== N6-Methyladenosine ==

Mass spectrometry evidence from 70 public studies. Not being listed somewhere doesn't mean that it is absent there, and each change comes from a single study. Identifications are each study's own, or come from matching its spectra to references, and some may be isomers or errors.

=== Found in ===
blood plasma (Homo sapiens) [9 studies]
feces (Mus musculus) [8 studies]
blood serum (Homo sapiens) [5 studies]
feces (Homo sapiens) [4 studies]
liver (Mus musculus) [3 studies]
cecal contents (Gallus gallus) [2 studies]
urine (Homo sapiens) [2 studies]
breast milk (Homo sapiens) [2 studies]
cecal contents (Rattus norvegicus) [2 studies]
blood serum (Rattus norvegicus) [2 studies]
cultured cells (Alexandrium pacificum) [1 study]
leaf (Amaranthus caudatus) [1 study]
seed (Amaranthus caudatus) [1 study]
leaf (Amaranthus cruentus) [1 study]
seed (Amaranthus cruentus) [1 study]
leaf (Amaranthus hypochondriacus) [1 study]
seed (Amaranthus hypochondriacus) [1 study]
blood plasma (Bos taurus) [1 study]
rumen fluid (Bos taurus) [1 study]
cultured cells (Coscinodiscus radiatus) [1 study]
cultured cells (Coscinodiscus radiatus with Marinobacter sp. CS1) [1 study]
cultured cells (Coscinodiscus radiatus with Mameliella sp. CS4) [1 study]
HONE-1 cells (Homo sapiens) [1 study]
colostrum (Homo sapiens) [1 study]
kidney (Homo sapiens) [1 study]
A2780/DDP cells (Homo sapiens) [1 study]
sputum (Homo sapiens) [1 study]
PC-3M cells (Homo sapiens) [1 study]
glioblastoma xenograft (Homo sapiens with Mus musculus) [1 study]
Panc 10.05 cells (Homo sapiens) [1 study]
seed (Medicago truncatula) [1 study]
heart left ventricle (Mus musculus) [1 study]
blood serum (Mus musculus) [1 study]
intestinal contents (Mus musculus) [1 study]
colon (Mus musculus) [1 study]
colon contents (Mus musculus) [1 study]
peritoneal macrophages (Mus musculus) [1 study]
bone marrow-derived macrophages (Mus musculus) [1 study]
striatum (Mus musculus) [1 study]
brain (Mus musculus) [1 study]
root (Nicotiana tabacum) [1 study]
grain (Oryza sativa) [1 study]
cultured cells (Pasteurella multocida) [1 study]
liver (Rattus norvegicus) [1 study]
colon (Rattus norvegicus) [1 study]
kidney (Rattus norvegicus) [1 study]
urine (Rattus norvegicus) [1 study]
blood serum (Sus scrofa) [1 study]
cultured cells (Trichosporon asahii) [1 study]
supragingival dental plaque (microbial community with Homo sapiens) [1 study]

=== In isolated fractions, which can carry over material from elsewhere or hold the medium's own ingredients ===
cultured cells, culture medium (Coscinodiscus radiatus with Marinobacter sp. CS1) [1 study]
cultured cells, culture medium (Coscinodiscus radiatus with Mameliella sp. CS4) [1 study]
cultured cells, culture medium (Enterococcus faecalis) [1 study]
PANC-1 cells, culture medium (Homo sapiens) [1 study]
gastric cancer organoids, culture medium (Homo sapiens) [1 study]
cultured cells, culture medium (Providencia stuartii) [1 study]
cultured cells, culture medium (Streptomyces sp. HU2014) [1 study]

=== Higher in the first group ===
cefoperazone in drinking water vs clean water — feces of mice — 13x (n=5)
podophyllotoxin (20 mg/kg/day) vs control — kidney of Sprague-Dawley rats — 3.1x (n=7)
cultivar Emerald Tassels vs Coral Fountain — leaves of 2-month-old greenhouse-grown Amaranthus caudatus plants — 1.7x (n=3)
cultivar Hopi Red Dye vs Golden Giant — leaves of 2-month-old greenhouse-grown Amaranthus cruentus plants — 2.2x (n=3)

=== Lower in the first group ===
Marinobacter sp. CS1 filtrate vs control medium, young cells — cells of the diatom Coscinodiscus radiatus RCC 7277 (intracellular metabolites) — 1.7x (n=5)
Mameliella sp. CS4 filtrate vs control medium, young cells — cells of the diatom Coscinodiscus radiatus RCC 7277 (intracellular metabolites) — 2.4x (n=5)
Marinobacter sp. CS1 filtrate vs control medium, old cells — cells of the diatom Coscinodiscus radiatus RCC 7277 (intracellular metabolites) — 3.2x (n=5)
Mameliella sp. CS4 filtrate vs control medium, old cells — cells of the diatom Coscinodiscus radiatus RCC 7277 (intracellular metabolites) — 2.4x (n=5)
antibiotic treatment vs untreated — feces of female C57BL/6J mice — 2.8x (n=8)
myocardial ischemia-reperfusion (infarct border zone) vs sham — left ventricular myocardium of male C57BL/6J mice — 1.7x (n=8)
chikungunya virus infection (12 h) vs mock — ribonucleosides from digested poly(A)+ RNA of human Huh7 hepatoma cells — 4x (n=3)
ccRCC tumour vs adjacent normal kidney — surgically resected human kidney tissue from clear cell renal cell carcinoma patients — 8.4x (n=11)
KMT9α siRNA knockdown vs control siRNA (72 h) — human PC-3M prostate cancer cells — quantified only in control siRNA (n=6)